== Sulfamethoxazole ==

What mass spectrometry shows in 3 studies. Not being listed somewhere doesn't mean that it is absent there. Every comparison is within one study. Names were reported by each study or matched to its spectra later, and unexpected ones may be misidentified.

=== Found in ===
- blood plasma (Homo sapiens) — 2 studies

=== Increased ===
- transplant recipients without GvHD (day 90) vs healthy sibling donors [EDTA blood plasma of adults]: 2.1x (n=31)
- transplant recipients at acute GvHD onset vs healthy sibling donors [EDTA blood plasma of adults]: 2.4x (n=12)
- transplant recipients without GVHD (day 90) vs healthy sibling donors [human EDTA blood plasma from adults in HLA-identical sibling stem cell transplant pairs]: 340x (n=30)
- transplant recipients at acute GVHD onset vs healthy sibling donors [human EDTA blood plasma from adults in HLA-identical sibling stem cell transplant pairs]: 260x (n=26)